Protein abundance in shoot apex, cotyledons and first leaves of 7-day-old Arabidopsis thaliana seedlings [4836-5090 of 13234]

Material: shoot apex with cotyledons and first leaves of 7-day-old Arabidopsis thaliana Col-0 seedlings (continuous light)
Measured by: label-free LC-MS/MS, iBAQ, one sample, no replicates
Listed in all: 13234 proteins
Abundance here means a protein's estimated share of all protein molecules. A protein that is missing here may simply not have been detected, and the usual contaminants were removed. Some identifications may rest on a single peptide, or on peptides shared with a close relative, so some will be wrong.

LST8-1 (Target of rapamycin complex subunit LST8-1): 12 ppm; TRS120 (Trafficking protein particle complex II-specific subunit 120 homolog): 12 ppm; AT1G42470: 12 ppm; YSL6 (Probable metal-nicotianamine transporter YSL6): 12 ppm; At1g29380 (Carbohydrate-binding X8 domain superfamily protein): 12 ppm; At5g34940 (Heparanase-like protein 3): 12 ppm; TGD1 (Protein TRIGALACTOSYLDIACYLGLYCEROL 1, chloroplastic): 12 ppm; At1g09160 (Probable protein phosphatase 2C 5): 12 ppm; At1g52590 (DCC family protein At1g52590, chloroplastic): 12 ppm; RRC1 (Protein RRC1): 12 ppm.
SUN2 (SUN domain-containing protein 2): 12 ppm; SARD4 (Protein SAR DEFICIENT 4): 12 ppm; At2g04690 (Pyridoxamine 5'-phosphate oxidase family protein): 12 ppm; At2g36480 (Uncharacterized protein At2g36480): 12 ppm; At5g64430 (At5g64430): 12 ppm; AT5G54870: 12 ppm; VHA-a1 (V-type proton ATPase subunit a1): 12 ppm; At5g45160 (Protein ROOT HAIR DEFECTIVE 3 homolog 2): 12 ppm; AT3G49990: 12 ppm; CRS2A (Chloroplastic group IIB intron splicing facilitator CRS2-A, chloroplastic): 12 ppm.
AT5G42760: 12 ppm; ABCG32 (ABC transporter G family member 32): 12 ppm; At4g01870 (TolB protein-like protein): 12 ppm; At3g05520 (F-actin-capping protein subunit alpha): 12 ppm; At4g10140 ((thale cress) hypothetical protein): 12 ppm; At4g29700 (Uncharacterized protein): 12 ppm; At4g24175 (Uncharacterized protein): 12 ppm; ECT3 (YTH domain-containing protein ECT3): 12 ppm; ATJ13 (Chaperone protein dnaJ 13): 12 ppm; AT5G10700: 12 ppm.
BOR3 (Probable boron transporter 3): 12 ppm; At3g61180 (RING-type E3 ubiquitin transferase): 12 ppm; PEL1 (Protein PELOTA 1): 12 ppm; DUF1 (DUF724 domain-containing protein 1): 12 ppm; At4g10280 ((thale cress) hypothetical protein): 12 ppm; RPL3B (Large ribosomal subunit protein uL3m): 12 ppm; AIG2LD (AIG2-like protein D): 12 ppm; NET1D (Protein NETWORKED 1D): 12 ppm; MENG (2-phytyl-1,4-beta-naphthoquinone methyltransferase, chloroplastic): 12 ppm; 3BETAHSD/D1 (3beta-hydroxysteroid-dehydrogenase/decarboxylase isoform 1): 12 ppm.
At1g17710 (Inorganic pyrophosphatase 2): 11 ppm; ALKBH10B (RNA demethylase ALKBH10B): 11 ppm; At5g67290 (Uncharacterized protein At5g67290): 11 ppm; At1g15410 (Uncharacterized protein At1g15410): 11 ppm; PBB2 (Proteasome subunit beta type-7-B): 11 ppm; At2g37050 (Putative receptor-like protein kinase): 11 ppm; THG1 (tRNA(His) guanylyltransferase 1): 11 ppm; DYW7 (Pentatricopeptide repeat-containing protein At1g19720): 11 ppm; APUM2 (Pumilio homolog 2): 11 ppm; At1g05320 (Uncharacterized protein At1g05320): 11 ppm.
VPS39 (Vacuolar sorting protein 39): 11 ppm; STL2 (Probable glycosyltransferase STELLO2): 11 ppm; CYP89A2 (Cytochrome P450 89A2): 11 ppm; TED6 (Protein TRACHEARY ELEMENT DIFFERENTIATION-RELATED 6): 11 ppm; MSRA3 (Peptide methionine sulfoxide reductase A3): 11 ppm; KCS11 (3-ketoacyl-CoA synthase 11): 11 ppm; BAK1 (BRASSINOSTEROID INSENSITIVE 1-associated receptor kinase 1): 11 ppm; TGH (G patch domain-containing protein TGH): 11 ppm; PUR3 (Phosphoribosylglycinamide formyltransferase, chloroplastic): 11 ppm; At3g54310 (DUF7903 domain-containing protein): 11 ppm.
RS2Z32 (Serine/arginine-rich splicing factor RS2Z32): 11 ppm; LCAT1 (Lecithin-cholesterol acyltransferase-like 1): 11 ppm; At3g49601 (Pre-mRNA-splicing factor): 11 ppm; FTSHI3 (Probable inactive ATP-dependent zinc metalloprotease FTSHI 3, chloroplastic): 11 ppm; GNA1 (Glucosamine 6-phosphate N-acetyltransferase): 11 ppm; PAP18 (Purple acid phosphatase 18): 11 ppm; BSK3 (Serine/threonine-protein kinase BSK3): 11 ppm; SEU (Transcriptional corepressor SEUSS): 11 ppm; At3g22980 (Elongation factor-like 1): 11 ppm; SRP14 (Signal recognition particle 14 kDa protein): 11 ppm.
At1g75510 (At1g75700): 11 ppm; GPT: 11 ppm; LPP3 (Putative lipid phosphate phosphatase 3, chloroplastic): 11 ppm; ATTI3 (Defensin-like protein 194): 11 ppm; At3g26380 (Alpha-galactosidase): 11 ppm; CSN7 (COP9 signalosome complex subunit 7): 11 ppm; MCM5 (DNA replication licensing factor MCM5): 11 ppm; At2g35470 (At2g35470): 11 ppm; MEX1 (Maltose excess protein 1, chloroplastic): 11 ppm; COAE (Dephospho-CoA kinase): 11 ppm.
VHA-E3 (V-type proton ATPase subunit E3): 11 ppm; PLP3B (Thioredoxin domain-containing protein PLP3B): 11 ppm; UGE3 (Bifunctional UDP-glucose 4-epimerase and UDP-xylose 4-epimerase 3): 11 ppm; AT3G06670: 11 ppm; SCPL48 (Serine carboxypeptidase-like 48): 11 ppm; MSRB6 (Peptide methionine sulfoxide reductase B6): 11 ppm; emb1273: 11 ppm; At3g13150 (Pentatricopeptide repeat-containing protein At3g13150): 11 ppm; GAT1 (Thioredoxin M3, chloroplastic): 11 ppm; CYP21-2 (Peptidyl-prolyl cis-trans isomerase CYP21-2): 11 ppm.
MES17 (Methylesterase 17): 11 ppm; At4g28480 (DNAJ heat shock family protein): 11 ppm; At1g80940 (F23A5.30 protein): 11 ppm; At4g36680 (Small ribosomal subunit protein mL103 (rPPR7)): 11 ppm; At1g20760 (Uncharacterized protein At1g20760): 11 ppm; AP17 (AP-2 complex subunit sigma): 11 ppm; PFK7 (ATP-dependent 6-phosphofructokinase 7): 11 ppm; At1g48750 ((thale cress) hypothetical protein): 11 ppm; NRPA2 (DNA-directed RNA polymerase I subunit 2): 11 ppm; GDPD5 (Glycerophosphodiester phosphodiesterase GDPD5): 11 ppm.
At4g27620 (Intracellular protein transporter): 11 ppm; COX1 (Cytochrome c oxidase subunit 1): 11 ppm; XTH16 (Probable xyloglucan endotransglucosylase/hydrolase protein 16): 11 ppm; At4g24805 ((thale cress) hypothetical protein): 11 ppm; At4g08320 (TPR8): 11 ppm; SPK1 (Guanine nucleotide exchange factor SPIKE 1): 11 ppm; WAVH2 (Probable E3 ubiquitin-protein ligase WAVH2): 11 ppm; ADS3 (Palmitoyl-monogalactosyldiacylglycerol delta-7 desaturase, chloroplastic): 11 ppm; RDL2 (Probable cysteine protease RDL2): 11 ppm; RTNLB6 (Reticulon-like protein B6): 11 ppm.
At5g01210 (AT5g01210/F7J8_190): 11 ppm; At3g07140 (GPI transamidase component Gpi16 subunit family protein): 11 ppm; VPS45 (Vacuolar protein sorting-associated protein 45 homolog): 11 ppm; At1g78800 (Alpha-1,3/1,6-mannosyltransferase ALG2): 11 ppm; AT4G15960: 11 ppm; At5g02560 (Probable histone H2A.4): 11 ppm; OSCA1 (Hyperosmolality-gated Ca2+ permeable channel 1.1): 11 ppm; At3g60910 (S-adenosyl-L-methionine-dependent methyltransferases superfamily protein): 11 ppm; RFC2 (Replication factor C subunit 2): 11 ppm; KOC1 (Protein KINASE OF THE OUTER CHLOROPLAST MEMBRANE 1): 11 ppm.
At2g38580 (Mitochondrial ATP synthase D chain-related protein): 11 ppm; EXPA13 (Expansin-A13): 11 ppm; PDPK1 (3-phosphoinositide-dependent protein kinase 1): 11 ppm; PFD1 (Prefoldin subunit 1): 11 ppm; CCR4-3 (Carbon catabolite repressor protein 4 homolog 3): 11 ppm; At3g18050 ((thale cress) hypothetical protein): 11 ppm; At1g52780 (RING-type E3 ubiquitin transferase): 11 ppm; BGAL3 (Beta-galactosidase 3): 11 ppm; PBE2 (Proteasome subunit beta type-5-B): 11 ppm; NIC1 (Nicotinamidase 1): 11 ppm.
AXL1 (NEDD8-activating enzyme E1 regulatory subunit AXL): 11 ppm; UGE2 (UDP-glucose 4-epimerase 2): 11 ppm; AT5G47620: 11 ppm; ABCI10 (ABC transporter I family member 10): 11 ppm; At3g07660 (Flocculation protein (DUF1296)): 11 ppm; At1g42440 (At1g42440/F7F22_7): 11 ppm; SPPL3 (Signal peptide peptidase-like 3): 11 ppm; At2g41600 (Mitochondrial glycoprotein family protein): 11 ppm; SEC3A (Exocyst complex component SEC3A): 11 ppm; PHF1 (SEC12-like protein 1): 11 ppm.
At3g48380 (Probable Ufm1-specific protease): 11 ppm; At3g19320 (Leucine-rich repeat (LRR) family protein): 11 ppm; IDD5 (Protein indeterminate-domain 5, chloroplastic): 11 ppm; CYP59 (Peptidyl-prolyl cis-trans isomerase CYP59): 11 ppm; AGD14 (Probable ADP-ribosylation factor GTPase-activating protein AGD14): 11 ppm; SCPL50 (Serine carboxypeptidase-like 50): 11 ppm; At1g14310 (F14L17.7 protein): 11 ppm; At4g26550 (Vesicle transport protein): 11 ppm; CRWN3 (Protein CROWDED NUCLEI 3): 11 ppm; At2g36290 (Alpha/beta-Hydrolases superfamily protein): 11 ppm.
PNP2 (Polyribonucleotide nucleotidyltransferase 2, mitochondrial): 11 ppm; At3g19950 (E3 ubiquitin-protein ligase RING1-like): 11 ppm; P4H9 (Probable prolyl 4-hydroxylase 9): 11 ppm; At5g63670 (Transcription elongation factor SPT4 homolog 2): 11 ppm; VPS33 (Vacuolar protein-sorting-associated protein 33 homolog): 11 ppm; AT5G44000 (GST C-terminal domain-containing protein): 11 ppm; AT4G15020: 11 ppm; FOLB1 (Dihydroneopterin aldolase 1): 11 ppm; SUB1: 11 ppm; FKBP42 (Peptidyl-prolyl cis-trans isomerase FKBP42): 11 ppm.
At4g27450 ((thale cress) hypothetical protein): 11 ppm; At4g24810 (Uncharacterized protein At4g24810): 11 ppm; TPR2: 11 ppm; FIM5 (Fimbrin-5): 11 ppm; At1g75210 (Cytosolic IMP-GMP specific 5-nucleotidase, putative): 11 ppm; At3g04470 (Uncharacterized protein At3g04470): 11 ppm; NIP1-1 (Aquaporin NIP1-1): 11 ppm; PME25 (Probable pectinesterase/pectinesterase inhibitor 25): 11 ppm; NHL12 (NDR1/HIN1-like protein 12): 11 ppm; HERK1 (Receptor-like protein kinase HERK 1): 11 ppm.
At1g75790 (Sks18): 11 ppm; ESP3 (Pre-mRNA-splicing factor ATP-dependent RNA helicase DEAH1): 11 ppm; At1g56423 (Uncharacterized protein): 11 ppm; At4g10360 (AT4G10360 protein): 11 ppm; RPN9A (26S proteasome non-ATPase regulatory subunit 13 homolog A): 11 ppm; At5g41770 (Crooked neck protein, putative / cell cycle protein): 11 ppm; At3g22220 (HAT transposon superfamily): 11 ppm; At5g19680 (Protein phosphatase 1 regulatory inhibitor subunit PPP1R7 homolog): 11 ppm; TPR4 (Topless-related protein 4): 11 ppm; At5g64480 (At5g64480): 11 ppm.
At3g08930 (LIMR family protein At3g08930): 11 ppm; APT5 (Adenine phosphoribosyltransferase 5): 11 ppm; PGPP1 (Phosphatidylglycerophosphate phosphatase 1, chloroplastic/mitochondrial): 11 ppm; WRKY75 (Probable WRKY transcription factor 75): 11 ppm; At3g07570 (Cytochrome b561 and DOMON domain-containing protein At3g07570): 11 ppm; LCB2a (Long chain base biosynthesis protein 2a): 11 ppm; EIF3B-2: 11 ppm; At5g52580 (TBC1 domain family member 15): 11 ppm; TMK1 (Receptor protein kinase TMK1): 11 ppm; XXT5 (Probable xyloglucan 6-xylosyltransferase 5): 11 ppm.
OTU4 (OVARIAN TUMOR DOMAIN-containing deubiquitinating enzyme 4): 11 ppm; UTR6 (CMP-sialic acid transporter 3): 11 ppm; PP2A5 (Serine/threonine-protein phosphatase PP2A-5 catalytic subunit): 11 ppm; At1g48950 (Uncharacterized protein): 11 ppm; At3g09890 ((thale cress) hypothetical protein): 11 ppm; At5g48840 (Pantoate--beta-alanine ligase): 11 ppm; MORF1 (Multiple organellar RNA editing factor 1, mitochondrial): 11 ppm; At1g03900 (Uncharacterized protein At1g03900): 11 ppm; RPL13AC (Large ribosomal subunit protein uL13x): 11 ppm; At2g45330 (2'-phosphotransferase): 11 ppm.
At2g16930 (50S ribosomal protein L27): 11 ppm; At5g65950 (Uncharacterized protein At5g65950): 11 ppm; RER6 (Protein RETICULATA-RELATED 6, chloroplastic): 11 ppm; VPS54 (Vacuolar protein sorting-associated protein 54, chloroplastic): 11 ppm; At3g62710 (Uncharacterized protein): 11 ppm; POSF21 (Probable transcription factor PosF21): 11 ppm; CML14 (Probable calcium-binding protein CML14): 11 ppm; At3g28700 (Protein arginine methyltransferase NDUFAF7): 11 ppm; At1g06720 (P-loop containing nucleoside triphosphate hydrolases superfamily protein): 11 ppm; MIK2 (MDIS1-interacting receptor like kinase 2): 11 ppm.
EGC2 (EG45-like domain containing protein 2): 11 ppm; At2g20060 (Large ribosomal subunit protein uL4m): 11 ppm; IPUT1 (Inositol phosphorylceramide glucuronosyltransferase 1): 11 ppm; ARAC1 (Rac-like GTP-binding protein ARAC1): 11 ppm; CLC-B (Chloride channel protein CLC-b): 11 ppm; AN (C-terminal binding protein AN): 11 ppm; At1g80270 (Pentatricopeptide repeat-containing protein At1g80270, mitochondrial): 11 ppm; P23-2 (Co-chaperone protein p23-2): 11 ppm; DGP3 (DAR GTPase 3, chloroplastic): 11 ppm; RLP4 (Receptor-like protein 4): 11 ppm.
CIPK9 (CBL-interacting serine/threonine-protein kinase 9): 11 ppm; ETFQO (Electron transfer flavoprotein-ubiquinone oxidoreductase, mitochondrial): 11 ppm; At2g30105 (LRR repeats and ubiquitin-like domain-containing protein At2g30105): 11 ppm; At4g32610 (Copper ion binding protein): 11 ppm; At2g28450 (Zinc finger CCCH domain-containing protein 24): 11 ppm; AT1G19140: 11 ppm; GTE4 (Transcription factor GTE4): 11 ppm; GTE1 (Transcription factor GTE1): 11 ppm; At2g31710 (Vacuolar ATPase assembly integral membrane protein VMA21 homolog): 11 ppm; PFD6 (Prefoldin subunit 6): 11 ppm.
SLP2 (Shewanella-like protein phosphatase 2): 11 ppm; GSTL1 (Glutathione S-transferase L1): 11 ppm; AT3G56750: 11 ppm; At2g47850 (Zinc finger CCCH domain-containing protein 32): 11 ppm; CpNIFS3 (Probable L-cysteine desulfhydrase, chloroplastic): 11 ppm; At4g26130 (AT4g26130/F20B18_240): 11 ppm; EDA6: 11 ppm; At1g75980 (Single hybrid motif superfamily protein): 11 ppm; OXA1L (Mitochondrial inner membrane protein OXA1-like): 11 ppm; PME34 (Probable pectinesterase/pectinesterase inhibitor 34): 11 ppm.
PER63 (Peroxidase 63): 11 ppm; At1g36050 (Uncharacterized protein At1g36050): 11 ppm; DELTA-ADR (AP-3 complex subunit delta): 11 ppm; At1g64950 (Cytochrome P450): 11 ppm; At2g24690 (B3 domain-containing protein REM-like 1): 11 ppm; SWA2 (Protein SLOW WALKER 2): 11 ppm; At3g06530 (Uncharacterized protein At3g06530): 11 ppm; SYP51 (Syntaxin-51): 11 ppm; At4g36945 (PI-PLC X domain-containing protein At5g67130): 11 ppm; At5g53180 (Polypyrimidine tract-binding protein homolog 2): 11 ppm.
At3g04820 (Pseudouridine synthase family protein): 11 ppm; At1g76020 (Thioredoxin-like fold domain-containing protein): 11 ppm; At2g18900 (Uncharacterized protein At2g18900): 11 ppm; At1g78010 (TrmE-type G domain-containing protein): 11 ppm; At5g65860 (Protein arginine N-methyltransferase 2): 11 ppm.